**GTP**

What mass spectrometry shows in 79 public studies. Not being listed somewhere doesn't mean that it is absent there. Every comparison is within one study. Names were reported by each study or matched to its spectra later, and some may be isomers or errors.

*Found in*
- blood (Homo sapiens) | 7 studies
- bone marrow-derived macrophages (Mus musculus) | 4 studies
- cultured cells (Schizosaccharomyces pombe) | 4 studies
- red blood cells (Homo sapiens) | 3 studies
- brain (Mus musculus) | 3 studies
- liver (Mus musculus) | 3 studies
- cultured cells (Escherichia coli) | 2 studies
- HepG2 cells (Homo sapiens) | 2 studies
- bone marrow-derived dendritic cells (Mus musculus) | 2 studies
- cultured cells (Staphylococcus aureus) | 2 studies
- embryo (Anopheles gambiae) | 1 study
- cultured cells (Candida albicans) | 1 study
- cultured cells (Candida glabrata) | 1 study
- Vero cells (Chlorocebus aethiops) | 1 study
- cultured cells (Comamonas testosteroni) | 1 study
- sperm (Crassostrea gigas) | 1 study
- oocytes (Crassostrea gigas) | 1 study
- embryo (Danio rerio) | 1 study
- trophozoites (Giardia duodenalis) | 1 study
- trophozoites (Giardia duodenalis with Giardia lamblia virus) | 1 study
- HONE-1 cells (Homo sapiens) | 1 study
- HCCLM3 cells (Homo sapiens) | 1 study
- brain organoids (Homo sapiens) | 1 study
- H1792 cells (Homo sapiens) | 1 study
- HK-2 cells (Homo sapiens) | 1 study
- U2OS cells (Homo sapiens) | 1 study
- A549 cells (Homo sapiens) | 1 study
- A549 cells (Homo sapiens with Alphainfluenzavirus influenzae) | 1 study
- iPSC-derived neurons (Homo sapiens) | 1 study
- blood plasma (Homo sapiens) | 1 study
- Calu-3 cells (Homo sapiens) | 1 study
- HEK293T cells (Homo sapiens) | 1 study
- embryonic stem cells (Homo sapiens) | 1 study
- MIA PaCa-2 cells (Homo sapiens) | 1 study
- SCC13 cells (Homo sapiens) | 1 study
- ciPTEC-14.4 cells (Homo sapiens) | 1 study
- activated T cells (Homo sapiens) | 1 study
- small cell lung cancer cells (Homo sapiens) | 1 study
- Lu-139 xenograft tumor (Homo sapiens with Mus musculus) | 1 study
- xenograft tumor (Homo sapiens with Mus musculus) | 1 study
- glioblastoma xenograft (Homo sapiens with Mus musculus) | 1 study
- ascending aorta (Homo sapiens) | 1 study
- OVCAR-8 cells (Homo sapiens) | 1 study
- 786-O cells (Homo sapiens) | 1 study
- cultured cells (Lactiplantibacillus plantarum) | 1 study
- anterior insular cortex (Macaca fascicularis) | 1 study
- parietal cortex (Macaca fascicularis) | 1 study
- primary visual cortex (Macaca fascicularis) | 1 study
- skin (Mus musculus) | 1 study
- blood (Mus musculus) | 1 study
- placenta (Mus musculus) | 1 study
- dorsal skin (Mus musculus) | 1 study
- C2C12 cells (Mus musculus) | 1 study
- heart left ventricle (Mus musculus) | 1 study
- hippocampus (Mus musculus) | 1 study
- 4T1 tumor (Mus musculus) | 1 study
- liver tumor (Mus musculus) | 1 study
- J2 macrophages (Mus musculus) | 1 study
- J2 macrophages (Mus musculus with Cowpox virus) | 1 study
- heart ventricle (Mus musculus) | 1 study
- lens (Mus musculus) | 1 study
- lens fiber cells (Mus musculus) | 1 study
- entorhinal cortex (Mus musculus) | 1 study
- primary visual cortex (Mus musculus) | 1 study
- cerebral cortex (Mus musculus) | 1 study
- striatum (Mus musculus) | 1 study
- testis (Mus musculus) | 1 study
- cultured cells (Pseudomonas aeruginosa) | 1 study
- brain (Rattus norvegicus) | 1 study
- myocardium (Rattus norvegicus) | 1 study
- INS-1 cells (Rattus norvegicus) | 1 study
- liver (Rattus norvegicus) | 1 study
- NRK-49F cells (Rattus norvegicus) | 1 study
- cultured cells (Saccharomyces cerevisiae) | 1 study
- leaf (Solanum habrochaites) | 1 study
- glandular trichome (Solanum habrochaites) | 1 study
- leaf (Solanum lycopersicum) | 1 study
- glandular trichome (Solanum lycopersicum) | 1 study

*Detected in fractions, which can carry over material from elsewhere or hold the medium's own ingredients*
- red blood cells, erythrocytes (Homo sapiens) | 1 study

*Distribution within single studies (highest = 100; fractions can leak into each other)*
- Homo sapiens: red blood cells 100, blood 64, blood plasma 2
- Homo sapiens: red blood cells 100, blood 82, blood plasma 1

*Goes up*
- 10 mM lactic acid vs control medium (12 days) — human T cells expanded in culture from peripheral blood mononuclear cells after anti-CD3/CD28 activation — 3.8× (n=4)
- Coxsackievirus A6 infection (5 dpi) vs uninfected — brain of ICR mice — 4× (n=6)
- myocardial ischemia-reperfusion (infarct border zone) vs sham — left ventricular myocardium of male C57BL/6J mice — 1.6× (n=8)
- high-fat diet vs chow, ob/ob at 10 months — heart ventricle tissue of mice — 2.4× (n=10)
- TCDD 10 µg/kg vs sesame oil vehicle (every 4 days for 28 days) — liver of female C57BL/6 mice — 1.8× (n=5)

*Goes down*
- middle cerebral artery occlusion stroke vs sham surgery — brain of rats — 2.3× (n=6)
- 0% glucose (fasting) vs 2% glucose — Schizosaccharomyces pombe 972 h- cells grown in EMM2 minimal medium — 320× (n=3)
- stationary phase (1 d) vs exponential phase, on glucose — Escherichia coli K-12 cells grown in shake flasks — 6.1× (n=3)
- stationary phase (3 d) vs exponential phase, on glucose — Escherichia coli K-12 cells grown in shake flasks — 15× (n=3)
- niacin-free diet vs normal diet, both with GNE-617 — subcutaneous xenograft tumors of human Lu-139 small cell lung cancer cells in NOG mice — 9.9× (n=4)
- GNE-617 vs untreated, both on niacin-free diet — subcutaneous xenograft tumors of human Lu-139 small cell lung cancer cells in NOG mice — 16× (n=4)
- NAMPT inhibitor FK866 (48 h) vs untreated — human small cell lung cancer cell lines (87-5, NCI-H209, Lu-139, MS-1) — 3.3× (n=4)
- NITD246 vs DMSO, 60 min — magnet-purified trophozoite-stage Plasmodium falciparum 3D7-infected human red blood cells — 2.2× (n=5)
- NITD246 vs DMSO, 120 min — magnet-purified trophozoite-stage Plasmodium falciparum 3D7-infected human red blood cells — 2.8× (n=5)
- GNE-617 (collected day 5) vs no inhibitor, both on niacin-free diet — Lu-139 small cell lung carcinoma xenograft tumours grown subcutaneously in NOG mice — 1.6× (n=5)
- GNE-617 (collected day 7) vs no inhibitor, both on niacin-free diet — Lu-139 small cell lung carcinoma xenograft tumours grown subcutaneously in NOG mice — 7.6× (n=5)

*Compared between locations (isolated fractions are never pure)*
- plasma vs whole blood — Homo sapiens — 41× lower (n=4)
- red blood cells vs plasma, after 10 h fasting — Homo sapiens — 41× higher (n=4)
- red blood cells vs plasma — Homo sapiens — 26× higher (n=3)
- red blood cell fraction vs plasma — Homo sapiens — 82× higher (n=4)